== Metabolites of Paris polyphylla var. yunnanensis rhizome, first plant set (negative ion mode) ==

Paris polyphylla var. yunnanensis is the main source of Rhizoma Paridis (Chonglou), a Chinese medicine whose activity is attributed to polyphyllins, which are steroidal saponins. This set of 7-year-old plants was chosen according to its polyphyllin profile. The rhizomes were freeze-dried, extracted in aqueous methanol and profiled by targeted LC-MS/MS in negative ion mode.

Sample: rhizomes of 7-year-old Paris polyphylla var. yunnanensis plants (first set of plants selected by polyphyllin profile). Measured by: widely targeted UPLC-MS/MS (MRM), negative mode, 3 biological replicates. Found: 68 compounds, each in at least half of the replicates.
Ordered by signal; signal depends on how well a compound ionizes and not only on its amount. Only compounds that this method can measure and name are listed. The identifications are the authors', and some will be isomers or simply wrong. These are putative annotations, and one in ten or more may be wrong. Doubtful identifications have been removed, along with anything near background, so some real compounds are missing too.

Parisaponin I
Succinic acid (tentative)
Gluconic acid
Raffinose (tentative)
Citric acid
Galactinol
UDP-xylose
Isocitric acid
Citramalic acid
Fumaric acid (tentative)
Uracil
2-Isopropylmalic acid
Orotic acid
Glucose 6-phosphate (tentative)
Maltose (tentative)
Trehalose (tentative)
Sucrose (tentative)
Linolenic acid (tentative)
Phosphoenolpyruvic acid
Fructose 1,6-bisphosphate
Azelaic acid
Pantothenic acid (tentative)
Threonic acid
Glucose (tentative)
Galactose (tentative)
Fructose (tentative)
4-Hydroxybenzoic acid
2-Oxoglutaric acid
Mannose (tentative)
Malonic acid
Galacturonic acid (tentative)
Glycerophosphoinositol
Glyceric acid
ADP
Arachidic acid
Glucuronic acid (tentative)
Lauric acid
Caffeic acid
GDP-mannose
N-Acetylglutamic acid
Xanthosine
Phosphoethanolamine
Glutathione disulfide
Protocatechuic acid (tentative)
Ferulic acid (tentative)
Dehydroascorbic acid
1-O-Feruloyl-glucose (tentative)
Phe-Val
1-O-p-Coumaroyl-glucose (tentative)
3-Dehydroshikimic acid
4-Hydroxybenzaldehyde
Pyroglutamic acid (tentative)
Arabinose (tentative)
UMP
9-HODE (tentative)
Allantoin
13-HODE (tentative)
UDP
MGMG 18:2
Alanine
9,10,13-TriHOME
Chlorogenic acid (tentative)
12,13-DiHOME
FA 16:1 (tentative)
Gracillin
Sinapic acid
Polyphyllin VII
Uridine

The steroidal saponin parisaponin I gives the largest signal, followed by succinic acid. Further down are sugars and related compounds, including raffinose, its precursor galactinol, sucrose and trehalose. Signals from different compound classes are not directly comparable as amounts.